PE 18:1_18:3

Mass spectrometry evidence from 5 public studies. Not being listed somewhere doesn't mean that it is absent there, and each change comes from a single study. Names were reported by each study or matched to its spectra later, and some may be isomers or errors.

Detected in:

* wing (Bombyx mori)	1 study
* mycelium (Diaporthe nobilis with Bacillus velezensis)	1 study
* HEK293T cells (Homo sapiens)	1 study
* milk (Mus musculus)	1 study

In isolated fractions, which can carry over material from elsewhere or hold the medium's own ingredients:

* flight muscle, mitochondria (Drosophila melanogaster)	1 study